# Leaf metabolites in a high-protein, low-oil soybean substitution line compared with Suinong14

Leaves were collected at 85 days from soybean cultivar Suinong14 and from a chromosome segment substitution line in the Suinong14 background that carries segments from wild soybean ZYD00006 and produces seeds high in protein and low in oil. Metabolites were profiled by untargeted reverse-phase LC-MS in positive mode. The line differs from its recurrent parent mainly in the introgressed wild segments.

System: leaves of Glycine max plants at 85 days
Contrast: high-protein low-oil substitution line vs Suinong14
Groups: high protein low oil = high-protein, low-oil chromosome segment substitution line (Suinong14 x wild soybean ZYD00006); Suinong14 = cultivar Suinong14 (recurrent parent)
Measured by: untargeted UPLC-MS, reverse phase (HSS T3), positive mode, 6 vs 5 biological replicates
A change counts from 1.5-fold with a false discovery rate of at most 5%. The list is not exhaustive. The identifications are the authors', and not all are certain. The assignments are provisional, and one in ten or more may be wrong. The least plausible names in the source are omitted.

Of 97 compounds tested, 1 was higher and 2 lower in “high protein low oil” than in “Suinong14”.

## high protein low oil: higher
LPC 18:2: 2.6x.

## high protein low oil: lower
Glycitin: 2.7x; Astragalin: 2.1x.

Two flavonoid glycosides, the kaempferol glucoside astragalin and the isoflavone glucoside glycitin, are lower in leaves of the substitution line, while LPC 18:2 is higher.